**PC O-16:0_20:5**

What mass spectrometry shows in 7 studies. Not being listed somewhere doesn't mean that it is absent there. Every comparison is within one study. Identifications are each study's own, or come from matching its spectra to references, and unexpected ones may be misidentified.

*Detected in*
sperm (Crassostrea gigas) — 1 study
oocytes (Crassostrea gigas) — 1 study
liver (Eleutheronema tetradactylum) — 1 study
blood serum (Homo sapiens) — 1 study
blood plasma (Homo sapiens) — 1 study
colon (Mus musculus) — 1 study
blood serum (Rattus norvegicus) — 1 study